**Octadecanol**

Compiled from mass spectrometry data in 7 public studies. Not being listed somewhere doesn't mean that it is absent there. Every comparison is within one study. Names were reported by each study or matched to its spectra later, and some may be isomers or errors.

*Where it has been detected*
* cultured cells (Chlamydomonas reinhardtii)	1 study
* blood plasma (Homo sapiens)	1 study
* leaf (Hordeum vulgare)	1 study
* leaf (Nicotiana tabacum)	1 study
* cultured cells (Staphylococcus aureus)	1 study
* grassland soil (microbial community)	1 study
* rhizosphere soil (microbial community with Glycine max)	1 study